Phosphoenolpyruvic acid

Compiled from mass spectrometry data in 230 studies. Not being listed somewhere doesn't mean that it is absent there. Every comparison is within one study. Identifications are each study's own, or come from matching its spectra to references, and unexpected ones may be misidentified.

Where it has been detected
- liver (Mus musculus) [17 studies]
- blood serum (Mus musculus) [7 studies]
- cultured cells (Escherichia coli) [5 studies]
- blood (Homo sapiens) [5 studies]
- heart (Mus musculus) [5 studies]
- bone marrow-derived macrophages (Mus musculus) [4 studies]
- cultured cells (Staphylococcus aureus) [4 studies]
- head (Drosophila melanogaster) [3 studies]
- saliva (Homo sapiens) [3 studies]
- cerebral cortex (Mus musculus) [3 studies]
- blood plasma (Mus musculus) [3 studies]
- longissimus dorsi muscle (Ovis aries) [3 studies]
- cultured cells (Saccharomyces cerevisiae) [3 studies]
- cultured cells (Schizosaccharomyces pombe) [3 studies]
- cultured cells (Candida albicans) [2 studies]
- cultured cells (Candida glabrata) [2 studies]
- cultured cells (Chlamydomonas reinhardtii) [2 studies]
- larva (Danio rerio) [2 studies]
- promastigotes (Leishmania donovani) [2 studies]
- bone marrow-derived dendritic cells (Mus musculus) [2 studies]
- placenta (Mus musculus) [2 studies]
- hippocampus (Mus musculus) [2 studies]
- kidney (Mus musculus) [2 studies]
- gastrocnemius muscle (Mus musculus) [2 studies]
- brain (Mus musculus) [2 studies]
- cultured cells (Streptococcus pneumoniae) [2 studies]
- bloodstream form (Trypanosoma brucei) [2 studies]
- whey (Acetobacter fabarum with Lactococcus lactis with Bos taurus) [1 study]
- whey (Acetobacter ghanensis with Lactococcus lactis with Bos taurus) [1 study]
- salivary gland (Aedes aegypti) [1 study]
- skin (Ahaetulla prasina) [1 study]
- leaf (Amaranthus caudatus) [1 study]
- leaf (Amaranthus cruentus) [1 study]
- leaf (Amaranthus hypochondriacus) [1 study]
- skin (Anas platyrhynchos) [1 study]
- embryo (Anopheles gambiae) [1 study]
- mycelium (Aspergillus fumigatus) [1 study]
- cultured cells (Auxenochlorella pyrenoidosa) [1 study]
- leaf (Avena sativa) [1 study]
- coelomic fluid (Azumapecten farreri) [1 study]
- cultured cells (Bacillus siamensis) [1 study]
- taproot (Beta vulgaris) [1 study]
- brain (Bombus terrestris) [1 study]
- hemolymph (Bombus terrestris) [1 study]
- MDBK cells (Bos taurus) [1 study]
- milk (Bos taurus) [1 study]
- leaf (Camellia sinensis) [1 study]
- skeletal muscle (Capra hircus) [1 study]
- uterus (Capra hircus) [1 study]
- cultured cells (Chlorella sp.) [1 study]
- Vero cells (Chlorocebus aethiops) [1 study]
- cultured cells (Chromochloris zofingiensis) [1 study]
- cultured cells (Comamonas testosteroni) [1 study]
- sperm (Crassostrea gigas) [1 study]
- oocytes (Crassostrea gigas) [1 study]
- CHO cells (Cricetulus griseus) [1 study]
- carcass (Drosophila melanogaster) [1 study]
- whole body (Drosophila melanogaster) [1 study]
- hemolymph (Drosophila melanogaster) [1 study]
- cultured cells (Euglena gracilis) [1 study]
- lung (Gallus gallus) [1 study]
- lung (Gallus gallus with Avian orthoavulavirus 1) [1 study]
- cultured cells (Gephyrocapsa oceanica) [1 study]
- trophozoites (Giardia duodenalis) [1 study]
- trophozoites (Giardia duodenalis with Giardia lamblia virus) [1 study]
- leaf (Ginkgo biloba) [1 study]
- hypocotyl (Glycine max with Rhizoctonia solani) [1 study]
- cultured cells (Hannaella zeae) [1 study]
- peripheral blood mononuclear cells (Homo sapiens) [1 study]
- HEK293 cells (Homo sapiens) [1 study]
- liver (Homo sapiens) [1 study]
- heart (Homo sapiens) [1 study]
- HCCLM3 cells (Homo sapiens) [1 study]
- HAP1 cells (Homo sapiens) [1 study]
- NCI-H28 cells (Homo sapiens) [1 study]
- H1792 cells (Homo sapiens) [1 study]
- U2OS cells (Homo sapiens) [1 study]
- diabetic foot ulcer (Homo sapiens with Staphylococcus aureus) [1 study]
- AGS cells (Homo sapiens) [1 study]
- monocytes (Homo sapiens) [1 study]
- skin fibroblasts (Homo sapiens) [1 study]
- kidney (Homo sapiens) [1 study]
- A2780/DDP cells (Homo sapiens) [1 study]
- iPSC-derived neurons (Homo sapiens) [1 study]
- Ramos cells (Homo sapiens) [1 study]
- ARPE-19 cells (Homo sapiens) [1 study]
- B cells (Homo sapiens) [1 study]
- B cells (Homo sapiens with Human gammaherpesvirus 4) [1 study]
- breast milk (Homo sapiens) [1 study]
- PC-3M cells (Homo sapiens) [1 study]
- ciPTEC cells (Homo sapiens) [1 study]
- skin (Homo sapiens) [1 study]
- patient-derived xenograft tumor (Homo sapiens with Mus musculus) [1 study]
- breast tumor (Homo sapiens) [1 study]
- leukocytes (Homo sapiens) [1 study]
- embryonic stem cells (Homo sapiens) [1 study]
- THP-1 cells (Homo sapiens) [1 study]
- U-87 MG cells (Homo sapiens) [1 study]
- U-373MG cells (Homo sapiens) [1 study]
- MIA PaCa-2 cells (Homo sapiens) [1 study]
- SCC13 cells (Homo sapiens) [1 study]
- MCF-7 cells (Homo sapiens) [1 study]
- ciPTEC-14.4 cells (Homo sapiens) [1 study]
- activated T cells (Homo sapiens) [1 study]
- small cell lung cancer cells (Homo sapiens) [1 study]
- glioblastoma xenograft (Homo sapiens with Mus musculus) [1 study]
- MDA-MB-231 cells (Homo sapiens) [1 study]
- regulatory T cells (Homo sapiens) [1 study]
- ascending aorta (Homo sapiens) [1 study]
- OVCAR-8 cells (Homo sapiens) [1 study]
- 786-O cells (Homo sapiens) [1 study]
- red blood cells (Homo sapiens) [1 study]
- blood serum (Homo sapiens) [1 study]
- pancreas (Homo sapiens) [1 study]
- Panc 10.05 cells (Homo sapiens) [1 study]
- HepG2 cells (Homo sapiens) [1 study]
- leaf (Hordeum vulgare) [1 study]
- ISE6 cells (Ixodes scapularis) [1 study]
- ISE6 cells (Ixodes scapularis with Anaplasma phagocytophilum) [1 study]
- ISE6 cells (Ixodes scapularis with Borrelia burgdorferi) [1 study]
- ISE6 cells (Ixodes scapularis with Rickettsia buchneri) [1 study]
- cultured cells (Klebsiella pneumoniae) [1 study]
- fermented milk (Lactococcus lactis with Bos taurus) [1 study]
- whey (Lactococcus lactis with Bos taurus) [1 study]
- cultured cells (Mesotaenium endlicherianum) [1 study]
- acute myeloid leukemia cells (Mus musculus) [1 study]
- chondrocytes (Mus musculus) [1 study]
- brown adipocytes (Mus musculus) [1 study]
- RAW264.7 cells (Mus musculus) [1 study]
- heart left ventricle (Mus musculus) [1 study]
- hepatocellular carcinoma (Mus musculus) [1 study]
- frontal lobe (Mus musculus) [1 study]
- 4T1 tumor (Mus musculus) [1 study]
- colon (Mus musculus) [1 study]
- MSIE cells (Mus musculus) [1 study]
- mammary epithelial organoids (Mus musculus) [1 study]
- feces (Mus musculus) [1 study]
- lung (Mus musculus) [1 study]
- J2 macrophages (Mus musculus) [1 study]
- J2 macrophages (Mus musculus with Cowpox virus) [1 study]
- NIH-3T3 cells (Mus musculus) [1 study]
- heart ventricle (Mus musculus) [1 study]
- lens (Mus musculus) [1 study]
- lens fiber cells (Mus musculus) [1 study]
- visceral white adipose tissue (Mus musculus) [1 study]
- embryonic stem cells (Mus musculus) [1 study]
- prostate (Mus musculus) [1 study]
- fetal serum (Mus musculus) [1 study]
- entorhinal cortex (Mus musculus) [1 study]
- primary visual cortex (Mus musculus) [1 study]
- striatum (Mus musculus) [1 study]
- quadriceps muscle (Mus musculus) [1 study]
- bone marrow stromal cells (Mus musculus) [1 study]
- cultured cells (Mycobacterium tuberculosis) [1 study]
- cultured cells (Nostoc sp.) [1 study]
- liver (Oncorhynchus mykiss) [1 study]
- rhizome (Paris fargesii) [1 study]
- rhizome (Paris forrestii) [1 study]
- rhizome (Paris polyphylla) [1 study]
- rhizome (Paris polyphylla var. yunnanensis) [1 study]
- cultured cells (Pasteurella multocida) [1 study]
- mycelium (Penicillium italicum) [1 study]
- cultured cells (Prochlorococcus marinus) [1 study]
- cultured cells (Pseudomonas aeruginosa) [1 study]
- cultured cells (Pseudomonas umsongensis) [1 study]
- esophagus (Rattus norvegicus) [1 study]
- kidney (Rattus norvegicus) [1 study]
- myocardium (Rattus norvegicus) [1 study]
- liver (Rattus norvegicus) [1 study]
- left ventricle (Rattus norvegicus) [1 study]
- INS-1 cells (Rattus norvegicus) [1 study]
- CTX TNA2 cells (Rattus norvegicus) [1 study]
- NRK-49F cells (Rattus norvegicus) [1 study]
- cultured cells (Salmonella enterica) [1 study]
- liver (Silurus meridionalis) [1 study]
- leaf (Solanum tuberosum) [1 study]
- cultured cells (Streptococcus pyogenes) [1 study]
- embryo (Strongylocentrotus purpuratus) [1 study]
- biceps femoris muscle (Sus scrofa) [1 study]
- cervix (Sus scrofa) [1 study]
- sausage (Sus scrofa) [1 study]
- heart (Sus scrofa) [1 study]
- cultured cells (Synechococcus sp.) [1 study]
- cultured cells (Thalassiosira pseudonana) [1 study]
- leaf (Triticum aestivum) [1 study]
- mycelium (Verticillium dahliae) [1 study]
- leaf (Vitis vinifera) [1 study]
- leaf (Zea mays) [1 study]
- compost (microbial community with Agaricus bisporus) [1 study]
- hot spring microbial mat (microbial community) [1 study]
- supragingival dental plaque (microbial community with Homo sapiens) [1 study]
- hindgut (microbial community with Bombus terrestris) [1 study]

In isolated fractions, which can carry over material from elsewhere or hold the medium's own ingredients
- cultured cells, extracellular vesicles (Alicyclobacillus acidoterrestris) [1 study]
- leaf surface, surface wash (Arabidopsis thaliana) [1 study]
- root exudate, root exudates (Arrhenatherum elatius) [1 study]
- root exudate, root exudates (Dactylis glomerata) [1 study]
- cultured cells, culture medium (Enterococcus faecalis) [1 study]
- cultured cells, culture medium (Enterococcus faecium) [1 study]
- cultured cells, outer membrane vesicles (Escherichia coli) [1 study]
- Ect1/E6E7 cells, culture medium (Homo sapiens with Gardnerella vaginalis) [1 study]
- Ect1/E6E7 cells, culture medium (Homo sapiens with Lactobacillus crispatus) [1 study]
- End1/E6E7 cells, culture medium (Homo sapiens with Gardnerella vaginalis) [1 study]
- End1/E6E7 cells, culture medium (Homo sapiens with Lactobacillus crispatus) [1 study]
- VK2/E6E7 cells, culture medium (Homo sapiens with Gardnerella vaginalis) [1 study]
- VK2/E6E7 cells, culture medium (Homo sapiens with Lactobacillus crispatus) [1 study]
- cultured cells, culture medium (Lacticaseibacillus rhamnosus) [1 study]
- cultured cells, culture medium (Lactobacillus crispatus) [1 study]
- cultured cells, outer membrane vesicles (Lactococcus lactis) [1 study]
- cultured cells, culture medium (Morganella morganii) [1 study]
- MSIE cells, culture medium (Mus musculus) [1 study]
- cultured cells, culture medium (Proteus mirabilis) [1 study]
- cultured cells, culture medium (Providencia stuartii) [1 study]
- synthetic bacterial community culture, culture medium (microbial community) [1 study]

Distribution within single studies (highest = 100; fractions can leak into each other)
- Homo sapiens: red blood cells 100, blood 56, blood plasma 1

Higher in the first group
- cisplatin (10 µM, 24 h) vs control [cisplatin-resistant human A2780/DDP ovarian cancer cells]: 1.5x (n=3)
- M-CSF vs GM-CSF differentiation (7 days) [bone marrow-derived macrophages of C57BL/6J mice]: 5.5x (n=6)
- serum-free medium (24 h) vs serum-containing medium [human ciPTEC-14.4 conditionally immortalized proximal tubule epithelial cells]: 2.3x (n=6)
- uric acid (6400 µmol/L, 48 h) vs MRS medium alone [conditioned MRS medium of Lacticaseibacillus rhamnosus M2b cultures]: 1.8x (n=6)
- ASN2 deletion vs wild type, both 3 h in DMEM [Candida glabrata cells incubated in DMEM]: 1.8x (n=6)
- high light vs normal light, wild type [Chlamydomonas reinhardtii cells]: 6.2x (n=4)
- high light vs normal light, vip1-1 mutant [Chlamydomonas reinhardtii cells]: 6.6x (n=4)
- human serum vs RPMI medium [Staphylococcus aureus strain BPH2819 cells]: 4.1x (n=6)
- human serum vs RPMI medium [Staphylococcus aureus strain BPH2900 cells]: 3.6x (n=6)
- human serum vs RPMI medium [Staphylococcus aureus strain BPH2947 cells]: 2.8x (n=6)
- human serum vs RPMI medium [Staphylococcus aureus strain BPH2986 cells]: 2.2x (n=6)
- RPMI + galactose vs RPMI + glucose [cells of Streptococcus pneumoniae blood isolate 4559 (serotype 14)]: 5.9x (n=6)
- RPMI + galactose vs RPMI + glucose [cells of Streptococcus pneumoniae ear isolate 947 (serotype 14)]: 2.6x (n=6)
- zinc stress vs untreated [Streptococcus pneumoniae D39 cells grown in chemically defined medium]: 2.4x (n=6)
- lctO mutant vs wild type [Streptococcus pneumoniae D39 cells grown in chemically defined medium]: 4.9x (n=6)
- spxB lctO double mutant vs wild type [Streptococcus pneumoniae D39 cells grown in chemically defined medium]: 3.5x (n=6)
- fumarate vs glucose as carbon source [Escherichia coli K-12 cells grown in shake flasks]: 9.6x (n=3)
- succinate vs glucose as carbon source [Escherichia coli K-12 cells grown in shake flasks]: 9.6x (n=3)
- stationary phase (1 d) vs exponential phase, on glucose [Escherichia coli K-12 cells grown in shake flasks]: 6.2x (n=3)
- stationary phase (3 d) vs exponential phase, on glucose [Escherichia coli K-12 cells grown in shake flasks]: 3.6x (n=3)
- tylosin-selected macrolide-resistant strain vs sensitive parent strain [Streptococcus suis ATCC 700794 cells grown in Todd-Hewitt broth to exponential phase]: 4.4x (n=6)
- 3 h UV-B vs control light, at 6 h [Mesotaenium endlicherianum SAG 12.97 cells grown on solid medium]: 2.8x (n=3)
- cardiomyocyte-specific Zeb1 knockout vs Zeb1 fl/fl littermates [hearts of mice]: 2.1x (n=6)
- ErbB2 knock-in plus ERRα knockout vs wild type [hearts of 15-week-old male FVB mice]: 2.2x (n=8)
- ErbB2 knock-in plus ERRα knockout vs ErbB2 knock-in alone [hearts of 15-week-old male FVB mice]: 1.7x (n=8)
- PPAR-pan agonist 1000 mg/kg/day (13 weeks) vs control [liver of male Sprague-Dawley rats]: 1.5x (n=9)
- GNE-617 vs untreated, both on niacin-free diet [subcutaneous xenograft tumors of human Lu-139 small cell lung cancer cells in NOG mice]: 2.3x (n=4)
- methylation-defective PKM2 (3RK) vs wild-type PKM2, both re-expressed in PKM2 knockout cells [human MCF-7 breast cancer cells]: 1.6x (n=4)
- browning-resistant Yanshanzaofeng vs browning-susceptible Yanlong, at harvest [kernels of Chinese chestnut (Castanea mollissima) nuts stored at 2 °C]: 1.8x (n=3)
- Hi-MYC vs wild type, both on high-fat diet [dorsolateral prostate lobes of 24-week-old FVB mice]: 3.2x (n=6)
- acute wound edge day 7 vs unwounded skin [skin biopsies from the lower leg of older human adults]: 1.6x (n=13)
- storage at 12 °C vs 5 °C, both for 120 d [taproots of greenhouse-grown sugarbeet (Beta vulgaris) plants]: 6.1x (n=6)

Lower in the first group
- day 14 vs day 10 of experimental autoimmune myocarditis, vehicle-treated [blood plasma of male BALB/c mice with experimental autoimmune myocarditis]: 1.6x (n=6)
- DSS-induced colitis vs healthy control [colon tissue of male C57BL/6 mice]: 5.9x (n=6)
- 14-day nutrient starvation vs 24 h growth, vip1-1 mutant [Chlamydomonas reinhardtii cells]: 2.7x (n=5)
- pvdA deletion vs wild type, both grown with 2.0 mg/L cadmium [cells of Pseudomonas umsongensis strain CR14]: 1.8x (n=6)
- acid stress at pH 2.5 vs control at pH 4.0 [exosomes (extracellular vesicles) isolated from cultures of Alicyclobacillus acidoterrestris DSM 3922]: 2.8x (n=4)
- pooled human serum vs RPMI medium (2 h) [cells of the clinical Escherichia coli isolate MS14387]: 2.8x (n=6)
- pooled human serum vs RPMI medium (2 h) [cells of the clinical Escherichia coli isolate MS14386]: 2.2x (n=6)
- pooled human serum (2 h) vs RPMI 1640 medium, strain AJ218 [cells of Klebsiella pneumoniae clinical isolate AJ218]: 3.5x (n=6)
- pooled human serum (2 h) vs RPMI 1640 medium, strain KPC2 [cells of Klebsiella pneumoniae clinical isolate KPC2]: 7x (n=6)
- pooled human serum vs RPMI 1640 medium [cells of Streptococcus pyogenes strain HKU419 (M1T1)]: 11x (n=6)
- pooled human serum vs RPMI 1640 medium [cells of Streptococcus pyogenes strain 5448 (M1T1)]: 7.1x (n=6)
- pooled human serum vs RPMI 1640 medium [cells of Streptococcus pyogenes strain SP444 (M4)]: 5.9x (n=6)
- pooled human serum vs RPMI 1640 medium [cells of Streptococcus pyogenes strain PS006 (M28)]: 37x (n=6)
- pooled human serum vs RPMI 1640 medium [cells of Streptococcus pyogenes strain PS003 (M77)]: 65x (n=6)
- 0% glucose (fasting) vs 2% glucose [Schizosaccharomyces pombe 972 h- cells grown in EMM2 minimal medium]: 480x (n=3)
- 0.1% glucose vs 2% glucose [Schizosaccharomyces pombe 972 h- cells grown in EMM2 minimal medium]: 1.8x (n=3)
- adapted citZ mutant vs initial transformant, both carrying pD4-19 [Staphylococcus aureus RN4220 cells grown 5 h in basic medium]: 16x (n=3)
- UV-B for 3 h vs control light at 3 h [Mesotaenium endlicherianum SAG 12.97 cells grown on solid medium]: 2x (n=3)
- OGDH CRISPRi knockdown (doxycycline 4 days) vs uninduced [primed human embryonic stem cells carrying doxycycline-inducible CRISPRi against OGDH]: 1.6x (n=6)
- fumin mutant vs iso31 control [heads of mixed-sex adult Drosophila melanogaster on the iso31 background]: 1.6x (n=5)
- PEG-6000 osmotic stress (96 h) vs before treatment [leaves of Zea mays B73 seedlings]: 2.7x (n=3)
- modified 30% cellulose fiber diet vs regular diet [liver of young male C57BL/6J mice]: 1.8x (n=5)
- 2 mM butyrate (2 days) vs untreated [immortalized mouse small intestinal epithelial (MSIE) cells]: 2.7x (n=4)
- 6 months vs 0 months of storage at 2 °C, cultivar Yanlong [kernels of Chinese chestnut (Castanea mollissima) nuts stored at 2 °C]: 2.3x (n=3)
- 6 months vs 0 months of storage at 2 °C, cultivar Yanshanzaofeng [kernels of Chinese chestnut (Castanea mollissima) nuts stored at 2 °C]: 6.1x (n=3)
- KMT9α siRNA knockdown vs control siRNA (72 h) [human PC-3M prostate cancer cells]: 9x (n=6)
- elderly (about 76 years) vs young adults (about 30 years) [saliva of healthy human adults after overnight fasting]: 2.9x (n=13)
- storage at 20 °C for 12 days vs day 0 [preservative-free low-temperature pork sausage in natural porcine casing]: 1.7x (n=6)
- 120 d storage at 5 °C vs at harvest [taproots of greenhouse-grown sugarbeet (Beta vulgaris) plants]: 3.2x (n=6)
- Giardiavirus-infected vs GLV-free WB trophozoites [Giardia duodenalis trophozoites]: 3x (n=3)

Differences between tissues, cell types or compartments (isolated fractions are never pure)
- red blood cells vs plasma [Homo sapiens]: 88x higher (n=3)
- red blood cell fraction vs plasma [Homo sapiens]: 730x higher (n=4)